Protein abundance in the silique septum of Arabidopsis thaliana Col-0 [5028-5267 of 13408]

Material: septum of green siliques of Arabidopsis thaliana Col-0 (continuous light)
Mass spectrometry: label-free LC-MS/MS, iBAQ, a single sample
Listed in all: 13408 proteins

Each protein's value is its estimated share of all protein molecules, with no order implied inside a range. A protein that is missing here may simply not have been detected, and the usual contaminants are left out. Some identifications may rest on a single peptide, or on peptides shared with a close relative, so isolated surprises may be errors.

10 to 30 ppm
Aladin (AAAS); Isovalerate--CoA ligase AAE2 (AAE2); Protein ACTIVITY OF BC1 COMPLEX KINASE 8, chloroplastic (ABC1K8); Actin-depolymerizing factor 5 (ADF5); Histidine kinase 3 (AHK3); AIG2-like protein C (AIG2LC); Aldo-keto reductase family 4 member C11 (AKR4C11); Ammonium transporter 2 (AMT2); Annexin D4 (ANN4); Asparagine synthetase [glutamine-hydrolyzing] 3 (ASN3); AT1G06500 protein (At1g06500); Probable LRR receptor-like serine/threonine-protein kinase At1g06840 (At1g06840); U2 small nuclear ribonucleoprotein B'' 2 (At1g06960); Pre-mRNA-processing factor 17 (At1g10580); Lysine ketoglutarate reductase trans-splicing-like protein (DUF707) (At1g11170); At1g11440 (At1g11440); Eukaryotic translation initiation factor-like protein (At1g11480); Pinin/SDK/MemA protein domain-containing protein (At1g15200); Germin-like protein subfamily T member 2 (At1g18980); Transport/golgi organization-like protein (DUF833) (At1g20680); GDT1-like protein 4 (At1g25520); Lysine histidine transporter-like 6 (At1g25530).
Pentatricopeptide repeat-containing protein At1g26460, mitochondrial (At1g26460); AT1G32280; Bifunctional inhibitor/plant lipid transfer protein/seed storage helical domain-containing protein (At1g43666); DUF7755 domain-containing protein (At1g55280); Peptidase C15, pyroglutamyl peptidase I-like protein (At1g56700); Late embryogenesis abundant (LEA) hydroxyproline-rich glycoprotein family (At1g61760); Flavin-containing monooxygenase FMO GS-OX-like 4 (At1g62600); Probable folate-biopterin transporter 7 (At1g64890); AT1G70480; Ribulose bisphosphate carboxylase/oxygenase activase, chloroplastic (At1g73110); NADH dehydrogenase [ubiquinone] 1 beta subcomplex subunit 2 (At1g76200); At1g77122 (At1g77122); Pathogenesis-related family protein (At1g78780); AT1G79070; (thale cress) hypothetical protein (At1g79720); Uncharacterized protein At2g12550 (At2g12550); Uncharacterized protein (At2g15590); DUF7798 domain-containing protein (At2g15860); Gluconokinase (At2g16790); Pre-mRNA-splicing factor SYF2 (At2g16860); Late embryogenesis abundant domain-containing protein / LEA domain-containing protein (At2g18340); Phospholipase-like protein (PEARLI 4) family protein (At2g20950).
At2g24860/F27C12.22 (At2g24860); (thale cress) hypothetical protein (At2g25800); ARM repeat superfamily protein (At2g26780); LRR repeats and ubiquitin-like domain-containing protein At2g30105 (At2g30105); Haloacid dehalogenase-like hydrolase (HAD) superfamily protein (At2g32150); non-specific serine/threonine protein kinase (At2g32850); Uncharacterized protein At2g34200 (At2g34200); Uncharacterized protein (At2g35736); Large ribosomal subunit protein mL102 (rPPR5) (At2g37230); NAD(P)-binding Rossmann-fold superfamily protein (At2g37540); (thale cress) hypothetical protein (At3g03570); (thale cress) hypothetical protein (At3g04710); AT3G07750; KH domain-containing protein At3g08620 (At3g08620); Mitochondrial inner membrane protease subunit 2 (At3g08980); Alpha/beta-Hydrolases superfamily protein (At3g10840); Vacuolar protein sorting 55 (VPS55) family protein (At3g11530); Uncharacterized protein At3g13224 (At3g13224); Serine-threonine kinase receptor-associated protein (At3g15610); Leucine-rich repeat (LRR) family protein (At3g19320); Cell differentiation protein RCD1 homolog (At3g20800); 3-hydroxyisobutyryl-CoA hydrolase-like protein 4, mitochondrial (At3g24360).
AT3g25550/MWL2_17 (At3g25545); FAD/NAD(P)-binding oxidoreductase family protein (At3g44190); (thale cress) hypothetical protein (At3g48180); Probable Ufm1-specific protease (At3g48380); Uncharacterized acetyltransferase At3g50280 (At3g50280); ECA1 gametogenesis family protein (DUF784) (At4g08025); TPR8 (At4g08320); Molybdopterin synthase sulfur carrier subunit (At4g10100); At4g10100 (At4g10110); Ribosome maturation factor (At4g10970); Cytochrome b561 and DOMON domain-containing protein At4g12980 (At4g12980); Uncharacterized protein AT4g13400 (At4g13400); Uncharacterized protein At4g17790 (At4g17790); AT4G21445; Organic solute transporter ostalpha protein (DUF300) (At4g21570); Rhamnogalacturonate lyase family protein (At4g24430); Thioredoxin-like 2-1, chloroplastic (At4g26160); AT4G27640 protein (At4g27640); Coatomer subunit beta-2 (At4g31490); At4g34412 (At4g34412); AT4G38040 protein (At4g38040); Alpha/beta-Hydrolases superfamily protein (At4g39955).
3-oxoacyl-[acyl-carrier-protein] reductase (At5g10050); Adenine nucleotide alpha hydrolases-like superfamily protein (At5g14680); TOG domain-containing protein (At5g14790); Uncharacterized GPI-anchored protein At5g19230 (At5g19230); Eukaryotic translation initiation factor 4C (At5g35680); Translation initiation factor eIF2B subunit delta (At5g38640); AT5G39600; Defensin-like protein 115 (At5g42232); Uncharacterized protein At5g49930 (At5g49930); Fe2OG dioxygenase domain-containing protein (At5g51880); TBC1 domain family member 15 (At5g52580); (thale cress) hypothetical protein (At5g55670); L-dopachrome isomerase (At5g57170); UPF0235 protein At5g63440 (At5g63440); Transmembrane protein (At5g65250); Probable alpha-mannosidase At5g66150 (At5g66150); Autophagy-related protein 8f (ATG8F); Amino acid transporter AVT3A (AVT3A); BRASSINOSTEROID INSENSITIVE 1-associated receptor kinase 1 (BAK1); Beta-glucosidase 16 (BGLU16); Calmodulin-binding transcription activator 6 (CAMTA6); Protein C2-DOMAIN ABA-RELATED 8 (CAR8).
Vacuolar cation/proton exchanger 3 (CAX3); Carbon catabolite repressor protein 4 homolog 2 (CCR4-2); Chitin elicitor receptor kinase 1 (CERK1); Probable pectin methylesterase CGR3 (CGR3); Class V chitinase (ChiC); Polyadenylate-binding protein-interacting protein 3 (CID3); Chloride channel protein CLC-a (CLC-A); Protein COBRA (COB); COBRA-like protein 7 (COBL7); Conserved oligomeric Golgi complex subunit 4 (COG4); Heme A synthase COX15 (COX15); 10 kDa chaperonin 1, chloroplastic (CPN10-1); Protein CHAPERONE-LIKE PROTEIN OF POR1, chloroplastic (CPP1); Cold shock protein 1 (CSP1); Pre-mRNA-splicing factor ATP-dependent RNA helicase DEAH7 (CUV); Cytochrome P450 71B2 (CYP71B2); Cysteine proteinase inhibitor 2 (CYS2); Derlin-2.2 (DER2.2); Glycerol-3-phosphate dehydrogenase [NAD(+)] 1, chloroplastic (DHAPRD); SART-1 family protein DOT2 (DOT2); ABSCISIC ACID-INSENSITIVE 5-like protein 3 (DPBF4); Dolichol-phosphate mannosyltransferase subunit 1 (DPMS1).
Inositol diphosphatase DSP1 (DSP1); YTH domain-containing protein ECT2 (ECT2); Protein EIN6 ENHANCER (EEN); emb2742; Protein EXORDIUM-like 1 (EXL1); Expansin-like A3 (EXLA3); Berberine bridge enzyme-like 22 (FAD-OXR); Ferredoxin C 2, chloroplastic (FDC2); LRR receptor-like serine/threonine-protein kinase FEI 2 (FEI2); Ferric reduction oxidase 7, chloroplastic (FRO7); Putative fucosyltransferase-like protein (FUT12); UDP-glucuronate 4-epimerase 1 (GAE1); Glutamyl-tRNA(Gln) amidotransferase subunit C, chloroplastic/mitochondrial (GATC); Probable galacturonosyltransferase 10 (GAUT10); D-aminoacyl-tRNA deacylase (GEK1); Serine/threonine-protein kinase GRIK1 (GRIK1); Glutathione S-transferase U18 (GSTU18); Glutathione S-transferase U3 (GSTU3); Transcription factor GTE4 (GTE4); Protein SCO1 homolog 2, mitochondrial (HCC2); Histone deacetylase 2 (HDA2); Histone deacetylase 6 (HDA6).
Homocysteine S-methyltransferase 3 (HMT3); IAA-alanine resistance protein 1 (IAR1); Inositol polyphosphate multikinase alpha (IPK2a); 2-isopropylmalate synthase 1, chloroplastic (IPMS1); Probable beta-1,4-xylosyltransferase IRX10 (IRX10); Protein KAKU4 (KAKU4); La protein 1 (LA1); Long chain acyl-CoA synthetase 3 (LACS3); Auxin transporter-like protein 1 (LAX1); Putative defensin-like protein 154 (LCR35); Putative lipid phosphate phosphatase 3, chloroplastic (LPP3); Protein LIGHT-DEPENDENT SHORT HYPOCOTYLS 6 (LSH6); Non-specific lipid transfer protein GPI-anchored 14 (LTPG14); WD repeat-containing protein LWD1 (LWD1); Protein transport protein SEC16A homolog (MAG5); GrpE protein homolog 1, mitochondrial (Mge1); Pre-mRNA-splicing factor SPF27 homolog (MOS4); Peptide methionine sulfoxide reductase B1, chloroplastic (MSRB1); Peptide methionine sulfoxide reductase B4 (MSRB4); Nicotinate phosphoribosyltransferase 2 (NAPRT2); Eukaryotic translation initiation factor NCBP (NCBP); Small ribosomal subunit protein uS11m (NFD3).
Non-specific phospholipase C1 (NPC1); Novel plant SNARE 12 (NPSN12); Metal transporter Nramp3 (NRAMP3); DNA-directed RNA polymerases II, IV and V subunit 9B (NRPB9B); Nudix hydrolase 23, chloroplastic (NUDT23); Nuclear pore complex protein NUP160 (NUP160); Hyperosmolality-gated Ca2+ permeable channel 1.2 (OSCA1.2); OVARIAN TUMOR DOMAIN-containing deubiquitinating enzyme 1 (OTU1); OVARIAN TUMOR DOMAIN-containing deubiquitinating enzyme 5 (OTU5); Pectin acetylesterase 6 (PAE6); Pantothenate kinase 1 (PANK1); Probable plastid-lipid-associated protein 11, chloroplastic (PAP11); Purple acid phosphatase 25 (PAP25); Probable plastid-lipid-associated protein 8, chloroplastic (PAP8); Protein unc-13 homolog (PATROL1); Plasmodesmata-located protein 2 (PDLP2); ATP-dependent 6-phosphofructokinase 6 (PFK6); Pectinesterase inhibitor 3 (PMEI3); Potassium transporter 4 (POT4); Protein arginine N-methyltransferase PRMT10 (PRMT10); Pre-mRNA-processing protein 40A (PRP40A); Mitochondrial uncoupling protein 6 (PUMP6).
Probable ubiquitin receptor RAD23a (RAD23A); Rubisco accumulation factor 1.2, chloroplastic (RAF1.2); DEAD-box ATP-dependent RNA helicase 40 (RH40); Probable E3 ubiquitin-protein ligase RHG1A (RHG1A); Trifunctional UDP-glucose 4,6-dehydratase/UDP-4-keto-6-deoxy-D-glucose 3,5-epimerase/UDP-4-keto-L-rhamnose-reductase RHM3 (RHM3); RPM1-interacting protein 4 (RIN4); Replication protein A 32 kDa subunit B (RPA2B); Large ribosomal subunit protein eL19z (RPL19B); 26S proteasome non-ATPase regulatory subunit 3 homolog B (RPN3B); Small ribosomal subunit protein uS9y (RPS16B); Reticulon-like protein B6 (RTNLB6); Phosphoinositide phosphatase SAC8 (SAC8); Zinc finger A20 and AN1 domain-containing stress-associated protein 6 (SAP6); DENN domain and WD repeat-containing protein SCD1 (SCD1); Protein transport protein SEC23 A (SEC23A); Protein transport protein SEC23 E (SEC23E); Phosphatidylinositol/phosphatidylcholine transfer protein SFH2 (SFH2); SNAP25 homologous protein SNAP33 (SNAP33); Sphingosine kinase 2 (SPHK2); Squalene epoxidase 3 (SQE3); Serine/threonine-protein kinase SRK2D (SRK2D); NAD-dependent protein deacylase SRT2 (SRT2).
Probable starch synthase 4, chloroplastic/amyloplastic (SS4); SYTF; Tubulin-folding cofactor B (TFCB); Mitochondrial import inner membrane translocase subunit TIM50 (TIM50); TOM1-like protein 5 (TOL5); TPR1; TPR3; Ubiquitin-conjugating enzyme E2 14 (UBC14); UDP-glycosyltransferase 72B2 (UGT72B2); Sterol 3-beta-glucosyltransferase UGT80B1 (UGT80B1); UDP-glycosyltransferase 90A1 (UGT90A1); Transcription factor UNE12 (UNE12); CMP-sialic acid transporter 3 (UTR6); Phytol kinase 1, chloroplastic (VTE5); Protein WVD2-like 5 (WDL5); Protein WEAK CHLOROPLAST MOVEMENT UNDER BLUE LIGHT 1 (WEB1); Cysteine protease XCP1 (XCP1); Beta-1,2-xylosyltransferase (XYLT); Metal-nicotianamine transporter YSL1 (YSL1); 15-cis-zeta-carotene isomerase, chloroplastic (Z-ISO).